## Polar metabolites detected in shoots of Lotus corniculatus var. San Gabriel under control conditions

Lotus corniculatus, bird's-foot trefoil, is a cultivated forage legume and is treated as salt-sensitive (glycophytic). Whole shoots were profiled from young vegetative plants grown for 32 days, first on agar and then in soil, without added NaCl. Polar extracts were derivatized and analysed by GC–MS.

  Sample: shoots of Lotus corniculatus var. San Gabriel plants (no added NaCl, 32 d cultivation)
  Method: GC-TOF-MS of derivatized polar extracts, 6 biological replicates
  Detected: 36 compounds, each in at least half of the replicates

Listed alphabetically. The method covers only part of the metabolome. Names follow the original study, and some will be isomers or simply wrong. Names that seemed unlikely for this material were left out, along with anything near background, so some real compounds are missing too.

metabolite	seen_in
2-Isopropylmalic acid	6/6
4-Hydroxybenzoic acid	6/6
4-Hydroxycinnamic acid	6/6
4-O-Methyl-myo-inositol	6/6
Alanine	6/6
Azelaic acid	6/6
beta-Alanine	6/6
Catechin	6/6
Citramalic acid	6/6
Dehydroascorbic acid	6/6
Erythritol	6/6
Ferulic acid	6/6
Fructose	6/6
Fumaric acid	6/6
Galactinol	6/6
Galactonic acid	6/6
Glucaric acid	6/6
Gluconolactone	6/6
Glucose	6/6
Glutamic acid	6/6
Glyceric acid	6/6
Glycerophosphoglycerol	6/6
Glycine	3/6
Gulonic acid	4/6
Malonic acid	6/6
Maltose	6/6
Methyl glucoside	6/6
myo-Inositol	6/6
Orotic acid	6/6
Phosphate	6/6
Pinitol	6/6
Serine	6/6
Succinic acid	6/6
Sucrose	6/6
Threonine	6/6
Trehalose	6/6

Alongside the usual sugars, amino acids and organic acids, the list includes the flavan-3-ol catechin and the phenolic acids ferulic and 4-hydroxycinnamic acid. These belong to the phenylpropanoid pathway, which feeds the condensed tannins found in L. corniculatus. The legume cyclitols pinitol and 4-O-methyl-myo-inositol are also present.